**DG 18:0_22:6**

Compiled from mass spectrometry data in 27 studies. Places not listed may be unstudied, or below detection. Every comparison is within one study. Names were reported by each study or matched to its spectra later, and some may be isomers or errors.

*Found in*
- liver (Mus musculus) — 6 studies
- sperm (Crassostrea gigas) — 1 study
- kidney marrow (Danio rerio) — 1 study
- HEC-1-B cells (Homo sapiens) — 1 study
- 786-O xenograft tumor (Homo sapiens with Mus musculus) — 1 study
- Ramos cells (Homo sapiens) — 1 study
- gingiva (Homo sapiens) — 1 study
- cerebral cortex (Homo sapiens) — 1 study
- PANC-1 cells (Homo sapiens) — 1 study
- SW1990 cells (Homo sapiens) — 1 study
- gastrocnemius muscle (Mus musculus) — 1 study
- EO771 cells (Mus musculus) — 1 study
- skin (Mus musculus) — 1 study
- colon (Mus musculus) — 1 study
- heart (Mus musculus) — 1 study
- hepatocytes (Mus musculus) — 1 study
- brain (Mus musculus) — 1 study
- skeletal muscle (Mus musculus) — 1 study
- embryonic stem cells (Mus musculus) — 1 study
- kidney (Mus musculus) — 1 study
- cerebral cortex (Mus musculus) — 1 study
- retina (Mus musculus) — 1 study
- hippocampus (Mus musculus) — 1 study
- left ventricle (Papio anubis) — 1 study
- liver (Sus scrofa) — 1 study
- blubber (Tursiops truncatus) — 1 study

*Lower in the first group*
- palmitoleic acid (5 µM, 2 days) vs DMSO — mouse EO771 breast cancer cells — 2-fold (n=3)
- ischemia-reperfusion injury (45 days) vs uninjured, aged mice — kidneys of male C57BL/6J mice — 2.3-fold (n=3)
- aged (12 months) vs young (8 weeks), both after ischemia-reperfusion injury — kidneys of male C57BL/6J mice — 1.9-fold (n=3)
- high-fat diet vs normal control chow — kidneys of 8-month-old female C57BL/6J mice — 1.7-fold (n=3)
- oxygen-induced retinopathy vs normal development, postnatal day 15 — retinas of C57BL/6J mouse pups — 1.5-fold (n=6)